**Metabolites in stool of healthy adults: untargeted reverse-phase LC-MS survey**

Stool was collected from healthy adults who served as sex- and age-matched controls in a study of newly diagnosed, untreated rheumatoid arthritis. None had taken antibiotics or probiotics in the preceding three months. Metabolites were extracted with cold aqueous methanol and profiled by reverse-phase liquid chromatography–tandem mass spectrometry. Fecal metabolites reflect diet, host secretions such as bile, and transformation by gut bacteria.

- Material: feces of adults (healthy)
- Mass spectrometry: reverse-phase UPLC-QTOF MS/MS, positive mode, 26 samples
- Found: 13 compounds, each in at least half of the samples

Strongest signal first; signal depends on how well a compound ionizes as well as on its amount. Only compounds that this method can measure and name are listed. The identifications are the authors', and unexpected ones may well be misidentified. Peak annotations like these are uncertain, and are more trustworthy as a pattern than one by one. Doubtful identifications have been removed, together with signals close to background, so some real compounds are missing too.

10-Oxooctadecanoic acid; 7-Ketodeoxycholic acid; Urobilin; 9,10-EpOME; Xanthurenic acid; Deoxycholic acid; 9-OxoODE; Kynurenic acid; 12,13-DiHOME; Methylsuccinic acid; Ferulic acid; 5-(3',5'-Dihydroxyphenyl)-gamma-valerolactone; Pyruvic acid.

Several top compounds come from bacterial processing of host or dietary material. Deoxycholic and 7-ketodeoxycholic acid are secondary bile acids formed by gut microbes, and urobilin comes from microbial reduction of bilirubin. Oxygenated linoleic-acid derivatives (9,10-EpOME, 12,13-DiHOME, 9-OxoODE) appear alongside the tryptophan catabolites xanthurenic and kynurenic acid.